== His-Phe ==

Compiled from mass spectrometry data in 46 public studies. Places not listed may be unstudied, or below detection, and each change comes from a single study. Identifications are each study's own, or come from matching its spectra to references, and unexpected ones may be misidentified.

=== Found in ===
- feces (Mus musculus)  10 studies
- feces (Homo sapiens)  2 studies
- liver (Mus musculus)  2 studies
- colon (Mus musculus)  2 studies
- colon contents (Mus musculus)  2 studies
- whole plant (Arabidopsis thaliana)  1 study
- leaf (Arabidopsis thaliana)  1 study
- leaf (Arabidopsis thaliana with Pseudomonas syringae)  1 study
- jejunum (Bos grunniens)  1 study
- jejunum (Bos grunniens with Escherichia coli)  1 study
- jejunum (Bos grunniens with Escherichia coli with Pediococcus pentosaceus)  1 study
- rumen fluid (Capra hircus)  1 study
- hindgut (Cyprinus carpio)  1 study
- hindgut (Cyprinus carpio with Aeromonas hydrophila)  1 study
- intestinal contents (Cyprinus carpio)  1 study
- bulbil (Dioscorea polystachya)  1 study
- brain (Eleutheronema tetradactylum)  1 study
- cecal contents (Gallus gallus)  1 study
- cecum (Gallus gallus)  1 study
- jejunal contents (Gallus gallus)  1 study
- HONE-1 cells (Homo sapiens)  1 study
- myometrium (Homo sapiens)  1 study
- HCT116 cells (Homo sapiens)  1 study
- saliva (Homo sapiens)  1 study
- intestinal contents (Micropterus salmoides)  1 study
- cecal contents (Mus musculus)  1 study
- tumor-associated macrophages (Mus musculus)  1 study
- feces (Mus musculus with Limosilactobacillus fermentum)  1 study
- intestine (Mus musculus)  1 study
- gut contents (Mus musculus)  1 study
- intestinal contents (Mus musculus)  1 study
- intestinal contents (Mus musculus with Escherichia coli)  1 study
- cecal contents (Rattus norvegicus)  1 study
- feces (Rattus norvegicus)  1 study
- biceps femoris muscle (Sus scrofa)  1 study
- jejunum (Sus scrofa)  1 study

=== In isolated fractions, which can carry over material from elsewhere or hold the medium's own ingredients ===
- cultured cells, extracellular vesicles (Alicyclobacillus acidoterrestris)  1 study
- cell suspension culture, soluble fraction (Arabidopsis thaliana)  1 study
- cultured cells, culture medium (Enterococcus faecium)  1 study

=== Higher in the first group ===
- DSS-induced colitis vs healthy — feces of mice — 2.1× (n=9)

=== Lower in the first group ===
- expansion stage (115 days) vs initiation stage (70 days) — bulbils of field-grown Tiegun yam (Dioscorea polystachya) — 31× (n=6)
- cefaclor exposure vs no antibiotic — feces of male C57BL/6J mice — 2.8× (n=10)